Serum metabolites detected by positive-mode reverse-phase LC-MS in Korean bariatric surgery patients

Korean adults with obesity gave blood before and four weeks after laparoscopic sleeve gastrectomy or Roux-en-Y gastric bypass. Their serum was extracted with methanol and surveyed by untargeted reverse-phase liquid chromatography–mass spectrometry in positive ion mode. Bariatric surgery changes food intake and nutrient absorption, and it alters whole-body metabolism within weeks.

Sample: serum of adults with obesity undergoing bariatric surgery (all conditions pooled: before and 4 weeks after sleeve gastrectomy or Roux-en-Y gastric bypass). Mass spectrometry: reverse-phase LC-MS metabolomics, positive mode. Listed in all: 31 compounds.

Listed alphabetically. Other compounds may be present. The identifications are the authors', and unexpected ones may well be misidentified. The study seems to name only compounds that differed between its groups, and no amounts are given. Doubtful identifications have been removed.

Arginine
CAR 10:0
CAR 16:0
Carnitine
Choline
Hydroxydocosahexaenoic acid
Leucine
LPC 14:0
LPC 15:0
LPC 16:0
LPC 16:1
LPC 17:0
LPC 18:0
LPC 18:2
LPC 18:3
LPC 20:4
LPC 20:5
LPC 22:5
LPE 18:1
PC 32:2
PC 34:3
PC 36:2
PC 36:4
PC 38:5
PC 38:7
SM 32:1
SM 34:1
SM 34:2
SM 40:0
Tryptophan
Tyrosine

Lysophosphatidylcholines form the largest group here, together with phosphatidylcholines, sphingomyelins, carnitine with two acylcarnitines, and amino acids including leucine, tryptophan and tyrosine. Names were assigned mainly to features that differed around surgery, so the list is a selection and not a complete serum profile.